Ononin

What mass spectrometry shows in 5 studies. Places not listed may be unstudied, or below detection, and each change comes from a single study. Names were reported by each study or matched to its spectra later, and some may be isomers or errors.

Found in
  root (Medicago sativa): 2 studies
  xylem (Dalbergia odorifera): 1 study
  root (Glycine max): 1 study
  leaf (Medicago truncatula): 1 study

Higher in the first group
  October (5 °C soil, cold acclimation) vs September (20 °C soil), cv. Zhaodong [roots of field-grown Medicago sativa (alfalfa) on saline-alkali soil]: 1.8x (n=4)
  cv. Zhaodong vs cv. Blue Moon, October (5 °C soil) [roots of field-grown Medicago sativa (alfalfa) on saline-alkali soil]: 1.6x (n=4)
  1 d rewatering after drought vs drought, cultivar Ganon 3 [roots of alfalfa (Medicago sativa) seedlings]: 8.6x (n=6)
  5 d rewatering after drought vs drought, cultivar Ganon 3 [roots of alfalfa (Medicago sativa) seedlings]: 6.5x (n=6)
  7 d drought vs well watered, cultivar WL168 [roots of alfalfa (Medicago sativa) seedlings]: 2.3x (n=6)
  1 d rewatering after drought vs drought, cultivar WL168 [roots of alfalfa (Medicago sativa) seedlings]: 2.5x (n=6)
  drought-resistant WL168 vs drought-sensitive Ganon 3, both after 7 d drought [roots of alfalfa (Medicago sativa) seedlings]: 5.4x (n=6)

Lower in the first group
  7 d drought vs well watered, cultivar Ganon 3 [roots of alfalfa (Medicago sativa) seedlings]: 5.5x (n=6)